Fecal metabolites in lung-irradiated mice given non-absorbable antibiotics versus saline (positive-mode LC-MS)

Mice received total lung irradiation. One day later they were given saline gavage, either alone or with the poorly absorbed antibiotics neomycin and polymyxin B in their drinking water, and this continued for 14 days. These antibiotics act mainly on bacteria in the gut lumen. Feces were then profiled by untargeted LC-MS in positive ion mode.

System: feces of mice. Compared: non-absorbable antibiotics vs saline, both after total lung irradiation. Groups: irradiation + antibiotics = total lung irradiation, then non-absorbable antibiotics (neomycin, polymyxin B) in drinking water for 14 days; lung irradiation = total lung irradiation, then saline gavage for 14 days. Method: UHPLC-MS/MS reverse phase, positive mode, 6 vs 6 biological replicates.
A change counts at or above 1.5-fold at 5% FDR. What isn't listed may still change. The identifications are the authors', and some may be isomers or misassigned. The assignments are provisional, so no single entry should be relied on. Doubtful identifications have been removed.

Of 119 compounds compared, 17 were higher and 14 lower in “irradiation + antibiotics” than in “lung irradiation”.

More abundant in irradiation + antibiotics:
Compound,Factor,Consistent replicates
Creatine,78-fold,6/6
Taurocholic acid,16-fold,6/6
4-Guanidinobutanoic acid,5.3-fold,6/6
Sphinganine,5-fold,6/6
Sphingosine,4.3-fold,6/6
Stearoyl ethanolamide,4.2-fold,6/6
dTMP,3.7-fold,6/6
dCMP,3.5-fold,6/6
Arginine,3.3-fold,6/6
N-Acetylputrescine,3.2-fold,6/6
AMP,2.6-fold,5/6
gamma-Tocopherol,2.5-fold,6/6
Phylloquinone,2.4-fold,6/6
N8-Acetylspermidine,2.2-fold,6/6
Spermidine,2.2-fold,5/6
N-Acetylcadaverine,1.9-fold,6/6
Oleoyl ethanolamide,1.8-fold,6/6

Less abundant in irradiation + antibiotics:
Compound,Factor,Consistent replicates
Equol,9-fold,5/6
Phytosphingosine,6.7-fold,6/6
N-Acetylgalactosamine,3.5-fold,6/6
Thiamine,2.3-fold,6/6
CAR 3:0,2.3-fold,6/6
Ala-Gln,2.2-fold,6/6
Serotonin,2-fold,6/6
N-Acetylornithine,1.9-fold,6/6
Citrulline,1.9-fold,6/6
Raffinose,1.8-fold,6/6
N-Acetylhistidine,1.8-fold,6/6
Glutamine,1.7-fold,6/6
Pyridoxal,1.5-fold,6/6
"N6,N6,N6-Trimethyllysine",1.5-fold,6/6

Taurocholic acid is much higher with antibiotics, consistent with less bacterial deconjugation of bile acids, and creatine, which gut bacteria can degrade, rises strongly. Equol, a bacterial product of the soy isoflavone daidzein, is among the largest decreases.